Title: 6-Hydroxynicotinic acid

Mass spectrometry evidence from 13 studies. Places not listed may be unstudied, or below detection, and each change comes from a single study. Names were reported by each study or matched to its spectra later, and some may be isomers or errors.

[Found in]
* feces (Mus musculus)  5 studies
* feces (Homo sapiens)  3 studies
* feces (Felis catus)  1 study
* urine (Homo sapiens)  1 study
* cecal contents (Mus musculus)  1 study
* cecal content (Sus scrofa)  1 study
* grassland soil (microbial community)  1 study

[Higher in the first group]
* bacterial colonization vs germ-free, at 9 weeks [feces of gnotobiotic C57BL/6J mice]: 14-fold (n=4)
* bacteria plus yeast colonization vs germ-free, at 9 weeks [feces of gnotobiotic C57BL/6J mice]: 11-fold (n=4)
* bacteria plus yeasts vs yeasts alone, at 4 weeks [feces of gnotobiotic C57BL/6J mice]: 9-fold (n=3)